Dimethylethanolamine

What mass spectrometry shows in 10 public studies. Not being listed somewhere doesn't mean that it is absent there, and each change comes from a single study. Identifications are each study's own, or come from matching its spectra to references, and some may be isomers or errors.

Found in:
* urine (Homo sapiens): 2 studies
* leaf (Amaranthus caudatus): 1 study
* seed (Amaranthus caudatus): 1 study
* leaf (Amaranthus cruentus): 1 study
* seed (Amaranthus cruentus): 1 study
* leaf (Amaranthus hypochondriacus): 1 study
* seed (Amaranthus hypochondriacus): 1 study
* bronchial epithelial lining fluid (Homo sapiens): 1 study
* Ramos cells (Homo sapiens): 1 study
* feces (Homo sapiens): 1 study
* ISE6 cells (Ixodes scapularis): 1 study
* ISE6 cells (Ixodes scapularis with Anaplasma phagocytophilum): 1 study
* ISE6 cells (Ixodes scapularis with Borrelia burgdorferi): 1 study
* ISE6 cells (Ixodes scapularis with Rickettsia buchneri): 1 study
* grain (Oryza sativa): 1 study
* leaf (Vitis vinifera): 1 study

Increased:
* leaves of 2-month-old greenhouse-grown Amaranthus caudatus plants | cultivar Emerald Tassels vs Coral Fountain | 1.6× (n=3)
* mature grains of Amaranthus caudatus | cultivar Emerald Tassels vs Coral Fountain | 1.6× (n=3)

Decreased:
* leaves of field-grown Vitis vinifera 'Malvasia Fina' vines | esca scorched leaves vs healthy vines | 2.4× (n=6)
* leaves of field-grown Vitis vinifera 'Malvasia Fina' vines | esca scorched vs chlorotic leaves | 1.9× (n=6)